1-Methylhypoxanthine

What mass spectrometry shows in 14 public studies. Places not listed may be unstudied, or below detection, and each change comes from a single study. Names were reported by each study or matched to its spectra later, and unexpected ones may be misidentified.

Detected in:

  feces (Homo sapiens); 5 studies
  urine (Homo sapiens); 3 studies
  colostrum (Homo sapiens); 1 study
  colon (Homo sapiens); 1 study
  blood plasma (Homo sapiens); 1 study
  feces (Mus musculus); 1 study
  stomach (Mus musculus); 1 study
  blood serum (Mus musculus); 1 study
  fetal serum (Mus musculus); 1 study
  blood serum (Rattus norvegicus); 1 study

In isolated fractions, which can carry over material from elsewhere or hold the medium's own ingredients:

  jejunum, mucus (Camelus bactrianus); 1 study
  ileum, mucus (Camelus bactrianus); 1 study